# Polar metabolites in colon of rats fed a normal diet (HILIC, negative ion mode)

Colon tissue was collected from rats on a standard chow diet, the reference group in a study of a high-fat diet and the probiotic candidate Pediococcus acidilactici YH-15. Polar metabolites were extracted with cold solvent and analysed by hydrophilic interaction LC-MS in negative ion mode. Whole colon may carry luminal contents, so microbial and dietary compounds appear alongside host metabolites.

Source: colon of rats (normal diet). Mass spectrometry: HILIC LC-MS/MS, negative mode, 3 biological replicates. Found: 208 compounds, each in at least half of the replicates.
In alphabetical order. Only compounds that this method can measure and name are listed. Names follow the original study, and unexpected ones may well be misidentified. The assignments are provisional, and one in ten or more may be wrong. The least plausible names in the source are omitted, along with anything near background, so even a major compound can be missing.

1,5-Anhydroglucitol
1-Methylguanine
1-Methylguanosine
1-Methylxanthine
12-Ketolithocholic acid
13-HODE
2-Aminoadipic acid
2-Aminobutyric acid
2-Hydroxybutyric acid
2-Hydroxyglutaric acid
2-Hydroxyisobutyric acid
2-Methylcitric acid
2-Oxobutanoic acid
3-Hydroxybutyric acid
3-Hydroxydecanoic acid
3-Hydroxyhippuric acid
3-Hydroxyoctanoic acid
3-Methyl-2-oxovaleric acid
3-Ureidopropionic acid
4-Hydroxyproline
5-Methyluridine
7-Ketodeoxycholic acid
Acetylglycine
Adenine
ADP
Ala-Ala
Ala-Arg
Ala-Asp
Ala-Gly
Ala-His
Ala-Ile
Ala-Phe
Alanine
Allantoin
alpha-Linolenic acid
Arachidonic acid
Arginine
Asn-Asn
Asn-Asp
Asn-His
Asn-Lys
Asn-Ser
Asn-Thr
Asn-Val
Asp-Asp
Asp-Glu
Asp-Lys
Asparagine
Benzoic acid
Capric acid
Caproic acid
Caprylic acid
CDP-ethanolamine
Cholesterol sulfate
Citric acid
Citrulline
Creatine
Creatinine
Cysteic acid
Cysteine-glutathione disulfide
Cytidine
Daidzein 4'-sulfate
Deoxycytidine
Deoxyguanosine
Deoxyuridine
dGMP
Dihydroorotic acid
Dihydroxyacetone phosphate
Dimethylglycine
EPA
FA 20:1
FA 20:2
FA 22:4
FA 22:6
FAD
FMN
Fructose
Fumaric acid
GABA
Gln-Arg
Gln-Leu
Gln-Thr
Glu-Ala
Glu-Leu
Glu-Val
Gluconic acid
Glucose 6-phosphate
Glucuronic acid
Glutamic acid
Glutamine
Glutaric acid
Glutathione disulfide
Gly-Asn
Gly-Asp
Gly-His
Gly-Leu
Gly-Met
Gly-Phe
Gly-Pro
Gly-Ser
Gly-Tyr
Glyceric acid
Glycerol 3-phosphate
Glycerophosphoethanolamine
Glycine
Glycocholic acid
Glycodeoxycholic acid
Glycolic acid
GMP
Heptadecanoic acid
Hexanoylglycine
Hippuric acid
His-Asp
His-Leu
His-Val
Histidine
Hydroxyisocaproic acid
Hydroxyphenyllactic acid
Hypotaurine
Hypoxanthine
Ile-Gln
Ile-Met
Ile-Pro
IMP
Indolelactic acid
Isethionic acid
Isobutyrylglycine
Isoleucine
Isovaleric acid
Isovalerylglycine
Kynurenic acid
Lactic acid
Lauric acid
Leu-Leu
Leu-Phe
Leu-Trp
Leu-Val
LPA 16:0
LPE 18:1
LPG 16:0
LPI 18:2
LPS 18:0
Lys-Glu
Lys-Ile
Malic acid
Mannitol
Mannose
Met-Asp
Met-Ser
Met-Trp
Methionine
Methylmalonic acid
myo-Inositol
Myristic acid
N-Acetylalanine
N-Acetylasparagine
N-Acetylaspartic acid
N-Acetylglucosamine 6-phosphate
N-Acetylglutamic acid
N-Acetylmethionine
N-Acetylneuraminic acid
N2-Acetylornithine
N6-Acetyllysine
Nicotinamide
Oleic acid
Orotic acid
Oxalic acid
p-Cresol sulfate
Palmitic acid
Palmitoleic acid
Pantothenic acid
PE 18:0_22:6
PE 18:1_20:4
PE O-18:1_22:6
PE P-16:0/22:6
Pentadecanoic acid
PG 16:0_18:2
Phe-Ala
Phe-Pro
Phe-Val
Phenol sulfate
Phenylacetylglycine
Phenyllactic acid
Phenylpropionylglycine
Phosphate
PI 18:0_20:4
Pipecolic acid
Proline
Pseudouridine
Pyroglutamic acid
Pyrophosphate
Serine
SM 32:1;O2
Taurine
Taurodeoxycholic acid
Taurolithocholic acid
Threonic acid
Thymidine
Thymine
Tryptophan
UDP-glucose
UMP
Uracil
Uric acid
Ursodeoxycholic acid
Valine
Xanthine
Xanthosine

Several compounds are secondary bile acids made by gut bacteria, such as ursodeoxycholic acid, 7-ketodeoxycholic acid and 12-ketolithocholic acid. Others are microbial or diet-derived aromatic conjugates, including p-cresol sulfate, phenylacetylglycine and daidzein 4'-sulfate. Many short dipeptides are also present, consistent with protein digestion in the gut.